**Central metabolites in a Chlamydomonas reinhardtii vip1-1 mutant compared with wild type under normal growth**

VIP1 is a kinase that makes inositol pyrophosphates, signalling molecules found in all eukaryotes and linked to phosphate and other nutrient sensing. The vip1-1 mutant of the green alga Chlamydomonas reinhardtii has an altered profile of these molecules. Here mutant and wild-type cells were both harvested after 24 hours of growth, before any prolonged starvation. Freeze-dried cells were profiled by targeted LC-MS for sugar phosphates, organic acids, nucleotides and amino acids, with values normalized to dry weight.

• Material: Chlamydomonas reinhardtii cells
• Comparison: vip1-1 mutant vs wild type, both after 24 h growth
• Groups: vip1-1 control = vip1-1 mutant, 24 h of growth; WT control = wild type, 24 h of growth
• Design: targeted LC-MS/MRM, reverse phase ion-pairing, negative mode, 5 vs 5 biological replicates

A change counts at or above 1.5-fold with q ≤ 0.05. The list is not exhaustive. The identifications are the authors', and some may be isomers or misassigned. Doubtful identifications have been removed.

Of 42 compounds compared, 6 were higher and 2 lower in “vip1-1 control” than in “WT control”.

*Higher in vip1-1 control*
Compound	Factor
Cystine	6.4×
Fructose 1,6-bisphosphate	5.3×
Tryptophan	2.4×
Methionine	1.8×
Glyceraldehyde 3-phosphate	1.7×
Erythrose 4-phosphate	1.5×

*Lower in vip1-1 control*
Metabolite	Factor
Shikimic acid	2.2×
ADP-glucose	2.1×

Several Calvin cycle sugar phosphates are higher in the mutant, including fructose 1,6-bisphosphate, glyceraldehyde 3-phosphate and erythrose 4-phosphate. ADP-glucose, the starch precursor, and shikimic acid are lower. Cystine can form when cysteine oxidizes during extraction, so its level may not reflect the level in living cells, and the comparison rests on a single mutant line.